# Metabolite changes in Plasmodium falciparum trophozoites after two hours of the spiroindolone NITD246

Purified trophozoite-stage Plasmodium falciparum 3D7 in human red blood cells were exposed for 120 min to the spiroindolone NITD246 at ten times its 50% inhibitory concentration, or to DMSO vehicle. Spiroindolones are fast-acting antimalarials thought to inhibit the sodium pump PfATP4, which disrupts sodium balance in the parasite. Metabolites were measured by HILIC LC-MS in negative ion mode.

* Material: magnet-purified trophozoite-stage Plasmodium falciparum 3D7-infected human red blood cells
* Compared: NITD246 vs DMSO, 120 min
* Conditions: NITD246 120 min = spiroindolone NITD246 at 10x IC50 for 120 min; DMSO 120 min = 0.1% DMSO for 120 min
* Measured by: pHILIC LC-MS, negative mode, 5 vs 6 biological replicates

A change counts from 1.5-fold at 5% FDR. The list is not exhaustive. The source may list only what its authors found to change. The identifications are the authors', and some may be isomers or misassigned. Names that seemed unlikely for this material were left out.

Of 3 compounds compared, none was higher and 3 lower in “NITD246 120 min” than in “DMSO 120 min”.

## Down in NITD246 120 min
Name,Fold
Leu-Leu,4.3x
Leu-Phe,3.2x
UTP,1.9x

The dipeptides Leu-Leu and Leu-Phe drop about three- to fourfold or more, which points to reduced haemoglobin-derived peptides. The pyrimidine nucleotide UTP also falls by about half. The replicates (five treated, six control) are repeat cultures from two independent experiments, not independent ones.